**Metabolites detected in vancomycin-resistant Enterococcus faecalis biofilm cells (positive-mode LC-MS)**

Vancomycin-resistant Enterococcus faecalis was grown as biofilms for 24 h. The mature biofilms were then treated for 10 h with pseudodesmin A, a cyclic lipopeptide from Pseudomonas tolaasii, or with DMSO as a control. Cell pellets were washed, extracted with cold methanol and water, and profiled by untargeted reverse-phase LC-MS in positive ion mode. The compounds listed here were identified across all samples combined.

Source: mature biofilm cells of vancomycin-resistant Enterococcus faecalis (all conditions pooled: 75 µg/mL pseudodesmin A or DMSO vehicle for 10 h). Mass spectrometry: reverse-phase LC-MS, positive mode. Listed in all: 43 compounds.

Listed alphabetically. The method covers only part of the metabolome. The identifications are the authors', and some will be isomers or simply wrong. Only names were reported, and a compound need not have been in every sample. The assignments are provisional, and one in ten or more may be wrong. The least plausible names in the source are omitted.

- Ala-Tyr
- Asp-Ile
- Betaine
- Citrulline
- dAMP
- FA 18:1
- Glu-Ala
- Gly-Pro
- GMP
- Guanine
- Histidine
- Hypoxanthine
- Ile-Ile
- Leu-Gln
- Leu-Glu
- Methionine
- N-Acetylglutamic acid
- N-Acetylornithine
- N6-Acetyllysine
- NADP+
- Pantothenic acid
- Phe-Ile
- Pro-Asn
- Pro-Gln
- Pro-Ile
- Pro-Phe
- Pro-Ser
- Pro-Val
- Proline
- Pyridoxamine
- S-Adenosylmethionine
- Thiamine
- Threonine
- Thymine
- Tyr-Ile
- Tyr-Pro
- Tyrosine
- UMP
- Val-Ile
- Val-Met
- Val-Phe
- Val-Trp
- Xanthine

Short dipeptides, many of them containing proline, make up a large part of the list. Alongside them are amino acids, purine and pyrimidine bases and nucleotides, and B vitamins (thiamine, pantothenic acid, pyridoxamine). Some of these compounds could have been carried over from the growth medium rather than made by the cells.